# Protein-bound ceramides of newborn mouse epidermis (Fatp4 heterozygous controls)

In the outermost epidermis, ceramides carrying omega-hydroxylated ultralong fatty acids are covalently attached to the proteins of the cornified envelope, forming the corneocyte lipid envelope. After the free lipids were exhaustively removed with solvents, these bound lipids were released from peeled newborn mouse epidermis by alkaline methanolysis and measured by direct-infusion mass spectrometry. The mice are heterozygous for a Fatp4 loss-of-function allele and have a normal barrier.

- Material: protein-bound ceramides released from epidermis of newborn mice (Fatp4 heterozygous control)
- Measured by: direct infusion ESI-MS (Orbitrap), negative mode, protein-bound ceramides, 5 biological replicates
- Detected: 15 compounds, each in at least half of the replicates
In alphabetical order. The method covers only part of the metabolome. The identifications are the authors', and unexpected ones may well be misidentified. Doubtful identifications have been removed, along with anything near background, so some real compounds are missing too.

- Cer 17:1;O2/30:0;O
- Cer 17:1;O2/32:0;O
- Cer 17:1;O2/32:1;O
- Cer 17:1;O2/34:1;O
- Cer 17:1;O2/34:2;O
- Cer 17:1;O2/36:1;O
- Cer 18:1;O2/30:0;O
- Cer 18:1;O2/30:1;O
- Cer 18:1;O2/32:0;O
- Cer 18:1;O2/32:1;O
- Cer 18:1;O2/32:2;O
- Cer 18:1;O2/34:1;O
- Cer 18:1;O2/34:2;O
- Cer 18:1;O2/36:1;O
- Cer 18:1;O2/36:2;O

The species listed are omega-hydroxy ceramides (OS-type) with 30- to 36-carbon acyl chains. Each chain is attached either to the usual d18:1 sphingosine or to a d17:1 sphingoid base, and the chains are saturated, monounsaturated or diunsaturated.